**Water-soluble metabolites of vehicle-treated wild-type mouse bone marrow-derived macrophages**

Bone marrow cells from LysM-Cre mice with intact Pfkfb3 were differentiated into macrophages with M-CSF for seven days. They were then given vehicle for 24 hours, as the untreated control in a study of TGF-β1 and myeloid Pfkfb3 deletion. PFKFB3 makes fructose 2,6-bisphosphate, a strong activator of phosphofructokinase-1, and so drives glycolytic flux. A targeted panel of water-soluble metabolites was measured by LC-MS/MS with selected reaction monitoring.

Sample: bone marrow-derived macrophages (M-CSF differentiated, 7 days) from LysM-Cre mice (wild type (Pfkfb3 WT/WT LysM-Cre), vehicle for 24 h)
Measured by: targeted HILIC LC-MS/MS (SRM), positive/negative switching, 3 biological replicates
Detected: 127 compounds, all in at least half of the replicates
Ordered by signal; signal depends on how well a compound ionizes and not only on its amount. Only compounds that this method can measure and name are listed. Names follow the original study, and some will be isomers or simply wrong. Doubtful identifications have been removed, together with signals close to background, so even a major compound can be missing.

{"rank": 1, "compound": "Choline", "seen_in": "3/3"}
{"rank": 2, "compound": "Leucine or Isoleucine", "seen_in": "3/3"}
{"rank": 3, "compound": "Taurine", "seen_in": "3/3"}
{"rank": 4, "compound": "Glycerophosphocholine", "seen_in": "3/3"}
{"rank": 5, "compound": "Arginine", "seen_in": "3/3"}
{"rank": 6, "compound": "Phosphocholine", "seen_in": "3/3"}
{"rank": 7, "compound": "CAR 2:0", "seen_in": "3/3"}
{"rank": 8, "compound": "Proline", "seen_in": "3/3"}
{"rank": 9, "compound": "Glutamic acid", "seen_in": "3/3"}
{"rank": 10, "compound": "Glutathione disulfide", "seen_in": "3/3"}
{"rank": 11, "compound": "ATP", "seen_in": "3/3"}
{"rank": 12, "compound": "Nicotinamide", "seen_in": "3/3"}
{"rank": 13, "compound": "Betaine", "seen_in": "3/3"}
{"rank": 14, "compound": "Glutamine", "seen_in": "3/3"}
{"rank": 15, "compound": "Histidine", "seen_in": "3/3"}
{"rank": 16, "compound": "myo-Inositol", "seen_in": "3/3"}
{"rank": 17, "compound": "Lactic acid", "seen_in": "3/3"}
{"rank": 18, "compound": "Pyrophosphate", "seen_in": "2/3"}
{"rank": 19, "compound": "Asparagine", "seen_in": "3/3"}
{"rank": 20, "compound": "Phenylalanine", "seen_in": "3/3"}
{"rank": 21, "compound": "NAD+", "seen_in": "3/3"}
{"rank": 22, "compound": "Hydroxyproline", "seen_in": "3/3"}
{"rank": 23, "compound": "UDP-glucose", "seen_in": "3/3"}
{"rank": 24, "compound": "UTP", "seen_in": "3/3"}
{"rank": 25, "compound": "AMP", "seen_in": "3/3"}
{"rank": 26, "compound": "Citric acid", "seen_in": "3/3"}
{"rank": 27, "compound": "Threonine", "seen_in": "3/3"}
{"rank": 28, "compound": "Serine", "seen_in": "3/3"}
{"rank": 29, "compound": "Carnitine", "seen_in": "3/3"}
{"rank": 30, "compound": "Succinic acid", "seen_in": "3/3"}
{"rank": 31, "compound": "Glycerol 3-phosphate", "seen_in": "3/3"}
{"rank": 32, "compound": "Methionine", "seen_in": "3/3"}
{"rank": 33, "compound": "Alanine", "seen_in": "3/3"}
{"rank": 34, "compound": "ADP", "seen_in": "3/3"}
{"rank": 35, "compound": "ADMA", "seen_in": "3/3"}
{"rank": 36, "compound": "Malic acid", "seen_in": "3/3"}
{"rank": 37, "compound": "Glutathione", "seen_in": "3/3"}
{"rank": 38, "compound": "Tyrosine", "seen_in": "3/3"}
{"rank": 39, "compound": "Lysine", "seen_in": "3/3"}
{"rank": 40, "compound": "Methionine sulfoxide", "seen_in": "3/3"}
{"rank": 41, "compound": "Phosphocreatine", "seen_in": "3/3"}
{"rank": 42, "compound": "Hexose phosphate", "seen_in": "3/3"}
{"rank": 43, "compound": "Citrulline", "seen_in": "3/3"}
{"rank": 44, "compound": "Aspartic acid", "seen_in": "3/3"}
{"rank": 45, "compound": "UDP-N-acetylglucosamine", "seen_in": "3/3"}
{"rank": 46, "compound": "Adenine", "seen_in": "3/3"}
{"rank": 47, "compound": "S-Adenosylmethionine", "seen_in": "3/3"}
{"rank": 48, "compound": "2-Hydroxyglutaric acid", "seen_in": "3/3"}
{"rank": 49, "compound": "Fructose 1,6-bisphosphate", "seen_in": "3/3"}
{"rank": 50, "compound": "UDP", "seen_in": "3/3"}
{"rank": 51, "compound": "Ethanolamine", "seen_in": "3/3"}
{"rank": 52, "compound": "Pantothenic acid", "seen_in": "3/3"}
{"rank": 53, "compound": "Cholesterol", "seen_in": "3/3"}
{"rank": 54, "compound": "CMP", "seen_in": "3/3"}
{"rank": 55, "compound": "Tryptophan", "seen_in": "3/3"}
{"rank": 56, "compound": "UDP-glucuronic acid", "seen_in": "3/3"}
{"rank": 57, "compound": "Fumaric acid", "seen_in": "3/3"}
{"rank": 58, "compound": "Valine", "seen_in": "3/3"}
{"rank": 59, "compound": "NADP+", "seen_in": "3/3"}
{"rank": 60, "compound": "Thiamine pyrophosphate", "seen_in": "3/3"}
{"rank": 61, "compound": "Creatinine", "seen_in": "3/3"}
{"rank": 62, "compound": "Aconitic acid", "seen_in": "3/3"}
{"rank": 63, "compound": "Spermidine", "seen_in": "3/3"}
{"rank": 64, "compound": "IMP", "seen_in": "3/3"}
{"rank": 65, "compound": "Orotic acid", "seen_in": "3/3"}
{"rank": 66, "compound": "Xanthine", "seen_in": "3/3"}
{"rank": 67, "compound": "2-Aminoadipic acid", "seen_in": "3/3"}
{"rank": 68, "compound": "Ornithine", "seen_in": "3/3"}
{"rank": 69, "compound": "N-Acetyllysine", "seen_in": "3/3"}
{"rank": 70, "compound": "GMP", "seen_in": "3/3"}
{"rank": 71, "compound": "Dihydroorotic acid", "seen_in": "3/3"}
{"rank": 72, "compound": "Inosine", "seen_in": "3/3"}
{"rank": 73, "compound": "2-Oxoglutaric acid", "seen_in": "3/3"}
{"rank": 74, "compound": "Itaconic acid", "seen_in": "3/3"}
{"rank": 75, "compound": "Dihydroxyacetone phosphate", "seen_in": "3/3"}
{"rank": 76, "compound": "Biotin", "seen_in": "3/3"}
{"rank": 77, "compound": "3-Phosphoglyceric acid", "seen_in": "3/3"}
{"rank": 78, "compound": "Pyroglutamic acid", "seen_in": "3/3"}
{"rank": 79, "compound": "Glucose 1-phosphate", "seen_in": "3/3"}
{"rank": 80, "compound": "Glucose 6-phosphate", "seen_in": "3/3"}
{"rank": 81, "compound": "Kynurenic acid", "seen_in": "3/3"}
{"rank": 82, "compound": "NMN", "seen_in": "3/3"}
{"rank": 83, "compound": "Ribose phosphate", "seen_in": "3/3"}
{"rank": 84, "compound": "Isocitric acid", "seen_in": "3/3"}
{"rank": 85, "compound": "CDP-ethanolamine", "seen_in": "3/3"}
{"rank": 86, "compound": "S-Adenosylhomocysteine", "seen_in": "3/3"}
{"rank": 87, "compound": "Glyceraldehyde 3-phosphate", "seen_in": "3/3"}
{"rank": 88, "compound": "Fructose 6-phosphate", "seen_in": "3/3"}
{"rank": 89, "compound": "Urea", "seen_in": "3/3"}
{"rank": 90, "compound": "UMP", "seen_in": "3/3"}
{"rank": 91, "compound": "Kynurenine", "seen_in": "3/3"}
{"rank": 92, "compound": "Argininosuccinic acid", "seen_in": "3/3"}
{"rank": 93, "compound": "5'-Methylthioadenosine", "seen_in": "3/3"}
{"rank": 94, "compound": "Cytidine", "seen_in": "3/3"}
{"rank": 95, "compound": "Thymidine", "seen_in": "3/3"}
{"rank": 96, "compound": "CTP", "seen_in": "3/3"}
{"rank": 97, "compound": "Folic acid", "seen_in": "3/3"}
{"rank": 98, "compound": "Uracil", "seen_in": "3/3"}
{"rank": 99, "compound": "Carbamoylaspartic acid", "seen_in": "3/3"}
{"rank": 100, "compound": "PRPP", "seen_in": "3/3"}
{"rank": 101, "compound": "Phosphoenolpyruvic acid", "seen_in": "3/3"}
{"rank": 102, "compound": "GTP", "seen_in": "3/3"}
{"rank": 103, "compound": "GDP", "seen_in": "3/3"}
{"rank": 104, "compound": "Cystathionine", "seen_in": "3/3"}
{"rank": 105, "compound": "Hypoxanthine", "seen_in": "3/3"}
{"rank": 106, "compound": "FAD", "seen_in": "3/3"}
{"rank": 107, "compound": "cAMP", "seen_in": "3/3"}
{"rank": 108, "compound": "CDP", "seen_in": "3/3"}
{"rank": 109, "compound": "Coenzyme A", "seen_in": "3/3"}
{"rank": 110, "compound": "Putrescine", "seen_in": "3/3"}
{"rank": 111, "compound": "CDP-choline", "seen_in": "3/3"}
{"rank": 112, "compound": "Guanine", "seen_in": "3/3"}
{"rank": 113, "compound": "6-Phosphogluconic acid", "seen_in": "3/3"}
{"rank": 114, "compound": "Uridine", "seen_in": "3/3"}
{"rank": 115, "compound": "NADH", "seen_in": "3/3"}
{"rank": 116, "compound": "Adenosine", "seen_in": "2/3"}
{"rank": 117, "compound": "Phosphoserine", "seen_in": "3/3"}
{"rank": 118, "compound": "Riboflavin", "seen_in": "3/3"}
{"rank": 119, "compound": "Glucosamine 6-phosphate", "seen_in": "3/3"}
{"rank": 120, "compound": "Pyruvic acid", "seen_in": "3/3"}
{"rank": 121, "compound": "Guanosine", "seen_in": "3/3"}
{"rank": 122, "compound": "3-Hydroxybutyric acid", "seen_in": "3/3"}
{"rank": 123, "compound": "Dephospho-CoA", "seen_in": "3/3"}
{"rank": 124, "compound": "7-Methylguanosine", "seen_in": "2/3"}
{"rank": 125, "compound": "5-Methyltetrahydrofolic acid", "seen_in": "2/3"}
{"rank": 126, "compound": "1-Methyladenosine", "seen_in": "3/3"}
{"rank": 127, "compound": "FMN", "seen_in": "2/3"}

Choline and its metabolites phosphocholine, glycerophosphocholine and betaine rank high, alongside leucine/isoleucine, taurine, arginine and glutamate. Itaconic acid, a metabolite characteristic of activated macrophages, is detected. Signal per transition differs between compounds, so the order across different metabolites is only a rough guide to their relative amounts.